Title: Metabolites in Saccharomyces cerevisiae after six days of stationary phase compared with exponential growth

Yeast carrying analog-sensitive alleles of the PKA catalytic subunits, here without inhibitor, were sampled during exponential growth in synthetic medium and after six days in stationary phase, when nutrients are exhausted and cells stop dividing. Stationary phase brings lower energy charge, autophagy and turnover of RNA and protein, and the formation of stress granules that store mRNAs. Polar metabolites were extracted from whole cells collected on filters.

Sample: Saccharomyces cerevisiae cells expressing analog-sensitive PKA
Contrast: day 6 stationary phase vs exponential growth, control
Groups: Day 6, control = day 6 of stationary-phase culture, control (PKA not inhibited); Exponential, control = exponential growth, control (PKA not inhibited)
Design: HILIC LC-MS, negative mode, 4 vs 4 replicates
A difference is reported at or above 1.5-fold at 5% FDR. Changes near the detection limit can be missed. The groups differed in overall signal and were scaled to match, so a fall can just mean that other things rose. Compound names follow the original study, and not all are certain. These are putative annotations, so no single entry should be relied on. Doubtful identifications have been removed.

Of 61 compounds tested, 8 were higher and 3 lower in “Day 6, control” than in “Exponential, control”.

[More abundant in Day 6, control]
Xanthine: 57-fold, 4/4 agree; N-Acetylornithine: 56-fold, 4/4 agree; Asparagine: 45-fold, 4/4 agree; Aspartic acid: 21-fold, 4/4 agree; AMP: 20-fold, 4/4 agree; 2-Isopropylmalic acid: 14-fold, 4/4 agree; 3-Methyl-2-oxovaleric acid: 6.8-fold, 4/4 agree; Tyrosol: 2.6-fold, 4/4 agree.

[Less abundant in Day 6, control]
Pyridoxine: 5-fold, 4/4 agree; Isoleucine: 2.7-fold, 4/4 agree; Glutamic acid: 1.6-fold, 4/4 agree.

After six days of starvation cells hold more AMP, consistent with a lower energy charge, along with the purine base xanthine, aspartate, asparagine, N-acetylornithine and the leucine and isoleucine pathway intermediates 2-isopropylmalate and 3-methyl-2-oxovalerate, while isoleucine itself falls. Tyrosol, an aromatic alcohol from the Ehrlich pathway, also rises. Pyridoxine is a vitamin in the synthetic medium, and some of its higher signal in growing cells may come from medium retained on the filter.